Title: Metabolites detected in seed kernels of Camellia lanceoleosa

The kernel is the oil-storing interior of the seed. In oil camellias it accumulates oil rich in oleic acid (18:1). Kernels of the wild diploid Camellia lanceoleosa were freeze-dried, extracted in 70% methanol and profiled by widely targeted LC-MS/MS.

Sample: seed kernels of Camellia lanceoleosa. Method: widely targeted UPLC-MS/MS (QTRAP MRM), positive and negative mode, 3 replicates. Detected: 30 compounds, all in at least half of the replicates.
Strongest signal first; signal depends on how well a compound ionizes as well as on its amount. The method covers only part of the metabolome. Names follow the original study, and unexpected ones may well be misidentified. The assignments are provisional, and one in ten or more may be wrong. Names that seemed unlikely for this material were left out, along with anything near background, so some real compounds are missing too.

{"rank": 1, "metabolite": "LPC 18:1"}
{"rank": 2, "metabolite": "LPC 18:2"}
{"rank": 3, "metabolite": "LPC 16:0"}
{"rank": 4, "metabolite": "LPE 18:1"}
{"rank": 5, "metabolite": "Myristic acid"}
{"rank": 6, "metabolite": "Astragalin"}
{"rank": 7, "metabolite": "Camelliaside A"}
{"rank": 8, "metabolite": "LPE 16:0"}
{"rank": 9, "metabolite": "LPE 18:2"}
{"rank": 10, "metabolite": "alpha-Linolenic acid (tentative)"}
{"rank": 11, "metabolite": "Spermine"}
{"rank": 12, "metabolite": "Linoleic acid"}
{"rank": 13, "metabolite": "2-Aminoadipic acid"}
{"rank": 14, "metabolite": "LPC 18:3"}
{"rank": 15, "metabolite": "MG 18:1"}
{"rank": 16, "metabolite": "MG 16:0"}
{"rank": 17, "metabolite": "Naringenin chalcone"}
{"rank": 18, "metabolite": "LPE 18:3"}
{"rank": 19, "metabolite": "Lauric acid"}
{"rank": 20, "metabolite": "LPC 14:0"}
{"rank": 21, "metabolite": "p-Coumaroylputrescine"}
{"rank": 22, "metabolite": "Quercetin"}
{"rank": 23, "metabolite": "MG 18:2"}
{"rank": 24, "metabolite": "LPC 18:0"}
{"rank": 25, "metabolite": "LPE 18:0"}
{"rank": 26, "metabolite": "9-HODE"}
{"rank": 27, "metabolite": "13-HODE"}
{"rank": 28, "metabolite": "Palmitic acid"}
{"rank": 29, "metabolite": "Epiafzelechin"}
{"rank": 30, "metabolite": "12,13-DiHOME"}

Lysophospholipids dominate, with the oleoyl species LPC 18:1 at the top, followed by LPC 18:2, LPC 16:0 and LPE 18:1. Camelliaside A, a kaempferol glycoside first described from Camellia seeds, is among the more prominent flavonoids.